== 3-Hydroxyphenylacetylglutamine ==

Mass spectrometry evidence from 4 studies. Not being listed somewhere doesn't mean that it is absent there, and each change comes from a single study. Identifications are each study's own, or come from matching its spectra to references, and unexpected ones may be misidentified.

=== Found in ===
- urine (Homo sapiens); 2 studies
- blood plasma (Homo sapiens); 2 studies

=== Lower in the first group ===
- ultra-processed diet vs unprocessed diet (2 weeks each, crossover) — urine (spot and 24-h) of adults in an inpatient feeding trial — 7.6x (n=20)